Colonic content metabolites in healthy mice, DSS-induced colitis and colitis treated with Periplaneta americana exosome-like nanoparticles

Male C57BL/6 mice were left healthy or given dextran sulfate sodium (DSS), which damages the colonic epithelium and produces an inflammation resembling ulcerative colitis. One colitic group received vehicle and another received exosome-like nanoparticles isolated from the American cockroach, Periplaneta americana, an insect used in traditional Chinese medicine for ulcer and wound healing. Colonic contents were analysed by positive-mode LC-MS.

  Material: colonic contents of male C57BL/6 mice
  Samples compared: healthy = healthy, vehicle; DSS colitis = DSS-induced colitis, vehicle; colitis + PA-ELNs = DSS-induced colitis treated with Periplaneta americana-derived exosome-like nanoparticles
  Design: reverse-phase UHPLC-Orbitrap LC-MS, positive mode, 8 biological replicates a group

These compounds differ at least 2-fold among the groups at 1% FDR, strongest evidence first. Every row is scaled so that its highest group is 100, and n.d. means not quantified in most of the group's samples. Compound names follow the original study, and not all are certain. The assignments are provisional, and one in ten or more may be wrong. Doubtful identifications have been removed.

Molecule	healthy	DSS colitis	colitis + PA-ELNs
Genistein	1	41	100
Arg-Ala	<1	100	33
Daidzein	4	63	100
Enterolactone	100	2	8
Indole-3-carboxylic acid	100	3	7
5-Hydroxyindoleacetic acid	100	5	8
Trp-Leu	9	85	100
Urobilin	100	6	5
Glutarylcarnitine	6	100	68
LPE 15:0	100	7	10
1-Methylnicotinamide	5	100	11
LPE 14:0	100	12	6
Riboflavin	14	100	37
Citrulline	100	15	10
Arg-Leu	14	97	100
N-Formylkynurenine	28	54	100
Trp-Asn	29	68	100
LPE 17:0	100	47	32
Glu-Tyr	100	40	69
Asn-Ile	41	68	100
gamma-Glu-Val	100	53	41

Compounds made by gut bacteria, including enterolactone from dietary lignans, urobilin from bilirubin and indole-3-carboxylic acid from tryptophan, peak in healthy mice and are low in both colitic groups. The soy isoflavones genistein and daidzein show the opposite pattern, being highest in treated colitic mice. Colitic contents also reflect diarrhoea, bleeding and altered food intake, not only changes in the microbiota.